N-Acetyl-3-methylhistidine

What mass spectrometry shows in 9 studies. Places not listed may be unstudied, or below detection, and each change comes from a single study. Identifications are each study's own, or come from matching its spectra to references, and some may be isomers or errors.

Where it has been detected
  blood plasma (Homo sapiens) — 3 studies
  blood serum (Mus musculus) — 2 studies
  feces (Homo sapiens) — 1 study
  urine (Homo sapiens) — 1 study
  blood plasma (Mus musculus) — 1 study
  liver (Mus musculus) — 1 study
  cecal content (Rattus norvegicus) — 1 study
  blood serum (Rattus norvegicus) — 1 study

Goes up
  EDTA blood plasma of adults | transplant recipients without GvHD (day 90) vs healthy sibling donors | 1.5x (n=31)